# SM 41:1;O2

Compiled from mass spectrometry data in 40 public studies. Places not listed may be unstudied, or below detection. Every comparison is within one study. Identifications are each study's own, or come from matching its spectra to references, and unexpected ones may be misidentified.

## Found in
- blood plasma (Homo sapiens) — 4 studies
- blood serum (Homo sapiens) — 3 studies
- heart (Mus musculus) — 3 studies
- whole organism (Caenorhabditis elegans) — 2 studies
- liver (Mus musculus) — 2 studies
- young adult (Caenorhabditis elegans) — 1 study
- lung (Canis lupus familiaris) — 1 study
- lung (Canis lupus familiaris with Toxocara canis) — 1 study
- kidney marrow (Danio rerio) — 1 study
- peripheral blood mononuclear cells (Homo sapiens) — 1 study
- skeletal muscle (Homo sapiens) — 1 study
- heart left ventricle (Homo sapiens) — 1 study
- HCT116 cells (Homo sapiens) — 1 study
- tear fluid (Homo sapiens) — 1 study
- urine (Homo sapiens) — 1 study
- N/TERT-1 cells (Homo sapiens) — 1 study
- breast milk (Homo sapiens) — 1 study
- lung (Homo sapiens) — 1 study
- HepG2 cells (Homo sapiens) — 1 study
- corpus callosum (Homo sapiens) — 1 study
- breast cancer cell lines (Homo sapiens) — 1 study
- cancer-associated adipocytes (Mus musculus) — 1 study
- gastrocnemius muscle (Mus musculus) — 1 study
- blood plasma (Mus musculus) — 1 study
- skeletal muscle (Mus musculus) — 1 study
- C2C12 cells (Mus musculus) — 1 study
- blood serum (Mus musculus) — 1 study
- brown adipose tissue (Mus musculus) — 1 study
- alveolar macrophages (Mus musculus) — 1 study
- skeletal muscle satellite cells (Ovis aries) — 1 study
- blood serum (Rattus norvegicus) — 1 study

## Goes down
- interscapular brown adipose tissue of mice | high-SFA diet vs low-fat diet, both at room temperature | 1.7-fold (n=5)
- mouse C2C12 cells | Scd1 knockout vs wild type, both differentiated for 96 h | 1.5-fold (n=3)